**Untargeted positive-mode metabolites in serum of sham-operated female Sprague-Dawley rats**

This is serum from female Sprague-Dawley rats that had sham surgery. They are the intact-ovary controls in a study of ovariectomy-induced osteoporosis and its treatment with a flavonoid extract of Rhizoma Drynariae. Metabolites were extracted with cold methanol and measured by reverse-phase LC-MS in positive ion mode.

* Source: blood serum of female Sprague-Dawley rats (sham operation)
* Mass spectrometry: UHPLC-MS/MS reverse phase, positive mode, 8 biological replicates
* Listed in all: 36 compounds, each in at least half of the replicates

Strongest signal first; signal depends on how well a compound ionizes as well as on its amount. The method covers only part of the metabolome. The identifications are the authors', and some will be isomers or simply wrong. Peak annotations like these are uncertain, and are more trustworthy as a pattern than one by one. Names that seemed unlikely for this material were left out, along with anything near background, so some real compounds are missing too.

1. Glycerophosphocholine
2. Proline
3. Valine
4. Betaine
5. Carnitine
6. Creatinine
7. Nicotinamide
8. Threonine
9. Dimethylglycine
10. Pipecolic acid
11. Corticosterone
12. Ornithine
13. Uric acid
14. Cholesterol
15. Kynurenine
16. Allantoin
17. Serotonin
18. Phenylacetylglycine
19. Sphingosine
20. Histidine
21. Retinol
22. 1-Methylnicotinamide
23. N6-Acetyllysine
24. Imidazoleacetic acid
25. LPC 16:0
26. Uracil
27. Indole-3-acetic acid
28. 2-Aminoadipic acid
29. Homoarginine
30. Kynurenic acid
31. Nicotinic acid
32. Urocanic acid
33. 7-Methylguanine
34. N-Acetylleucine
35. Uridine
36. CAR 3:0

Glycerophosphocholine, amino acids such as proline and valine, and the osmolyte and one-carbon donor betaine head the list, together with carnitine and creatinine. Corticosterone, the main glucocorticoid of rodents, is detected, as are tryptophan metabolites such as kynurenine, kynurenic acid and serotonin.